# Root metabolite changes in zucchini (Cucurbita pepo) seedlings after one day of 200 mM NaCl (negative ion mode)

Zucchini seedlings (cultivar Xinhu 105) were placed in aerated 200 mM NaCl or in plain water for one day, and their roots were analysed by widely targeted LC-MS/MS in negative-ion mode. At this concentration salt imposes both osmotic stress and sodium toxicity on the roots.

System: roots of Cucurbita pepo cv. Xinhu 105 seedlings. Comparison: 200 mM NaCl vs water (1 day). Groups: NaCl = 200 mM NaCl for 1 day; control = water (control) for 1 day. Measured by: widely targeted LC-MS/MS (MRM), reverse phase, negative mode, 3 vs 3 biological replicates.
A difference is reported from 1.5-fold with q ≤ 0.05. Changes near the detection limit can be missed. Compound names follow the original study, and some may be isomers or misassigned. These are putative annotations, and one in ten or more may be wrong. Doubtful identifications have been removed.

Of 115 compounds tested, 31 were higher and 30 lower in “NaCl” than in “control”.

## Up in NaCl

| Name | Fold change | Consistent replicates |
| --- | --- | --- |
| 2-Isopropylmalic acid | 8.4-fold | 3/3 |
| Abscisic acid | 5.7-fold | 3/3 |
| Trehalose 6-phosphate | 4.7-fold | 3/3 |
| Chlorogenic acid (tentative) | 4.6-fold | 3/3 |
| Galactinol | 4.4-fold | 3/3 |
| LPA 18:2 | 4.3-fold | 3/3 |
| Pyroglutamic acid | 4-fold | 3/3 |
| Sucrose (tentative) | 3.7-fold | 3/3 |
| Inosine (tentative) | 3.5-fold | 3/3 |
| 3-Ureidopropionic acid | 3.3-fold | 3/3 |
| Abscisic acid glucose ester | 3.3-fold | 3/3 |
| Indole-3-acetyl-aspartic acid | 3.1-fold | 3/3 |
| Aspartic acid | 3.1-fold | 3/3 |
| Phosphoethanolamine | 3.1-fold | 3/3 |
| Glu-Leu | 2.9-fold | 3/3 |
| p-Coumaroyl glucose | 2.6-fold | 3/3 |
| Xanthine | 2.5-fold | 3/3 |
| Glucose 6-phosphate (tentative) | 2.4-fold | 3/3 |
| Tryptophan | 2.3-fold | 3/3 |
| Glutathione disulfide | 2.3-fold | 3/3 |
| Fructose 6-phosphate (tentative) | 2.1-fold | 3/3 |
| UDP | 2.1-fold | 3/3 |
| UDP-galactose | 2-fold | 3/3 |
| Gluconic acid | 2-fold | 3/3 |
| Gly-Pro | 2-fold | 3/3 |
| Glycerophosphoinositol | 2-fold | 3/3 |
| NADP+ | 1.9-fold | 3/3 |
| Uridine | 1.8-fold | 3/3 |
| 3-Hydroxy-3-methylglutaric acid | 1.7-fold | 3/3 |
| Hydroxy-methoxy cinnamic acid (tentative) | 1.5-fold | 3/3 |
| Ferulic acid (tentative) | 1.5-fold | 3/3 |

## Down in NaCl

| Name | Fold change | Consistent replicates |
| --- | --- | --- |
| MGMG 18:2 | 11-fold | 3/3 |
| 12-OPDA | 7.9-fold | 3/3 |
| DGMG 18:3 (tentative) | 6.5-fold | 3/3 |
| 13-HOTrE | 4.6-fold | 3/3 |
| 23,24-Dihydrocucurbitacin E | 4.2-fold | 3/3 |
| Ketoleucine | 3.9-fold | 3/3 |
| 3-Methyl-2-oxovaleric acid (tentative) | 3.7-fold | 3/3 |
| Stachyose | 3.6-fold | 3/3 |
| Oxalic acid | 3.5-fold | 3/3 |
| DGMG 18:2 | 3.3-fold | 3/3 |
| 2-Hydroxyisocaproic acid | 3.3-fold | 3/3 |
| Raffinose (tentative) | 3-fold | 3/3 |
| MGMG 18:3 | 2.7-fold | 3/3 |
| 9-HODE (tentative) | 2.7-fold | 3/3 |
| 13-HODE (tentative) | 2.5-fold | 3/3 |
| 4-Hydroxybenzaldehyde | 2.5-fold | 3/3 |
| LPA 16:0 (tentative) | 2.2-fold | 3/3 |
| 3-Methyl-2-oxobutanoic acid | 2.2-fold | 3/3 |
| LPI 16:0 | 2-fold | 3/3 |
| Lactic acid | 2-fold | 3/3 |
| Azelaic acid | 2-fold | 3/3 |
| 9,12,13-TriHOME | 1.9-fold | 3/3 |
| 2-Oxoadipic acid | 1.9-fold | 3/3 |
| 9,10,13-TriHOME | 1.9-fold | 3/3 |
| Isocucurbitacin D (tentative) | 1.7-fold | 3/3 |
| Galactose (tentative) | 1.7-fold | 3/3 |
| LPG 18:3 | 1.7-fold | 3/3 |
| Sedoheptulose 7-phosphate | 1.6-fold | 3/3 |
| Fructose (tentative) | 1.6-fold | 3/3 |

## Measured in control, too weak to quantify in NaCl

| Molecule | Replicates detected |
| --- | --- |
| LPG 18:1 | 3/3 |

Abscisic acid rises together with its glucose ester, as expected for the hormone that coordinates osmotic-stress responses. Galactinol, sucrose and trehalose 6-phosphate increase, whereas raffinose and stachyose fall. Linolenate-derived oxylipins such as 12-OPDA and 13-HOTrE and several galactolipid-derived monoacylglycerols decline, as do the branched-chain keto acids ketoleucine and 3-methyl-2-oxovaleric acid.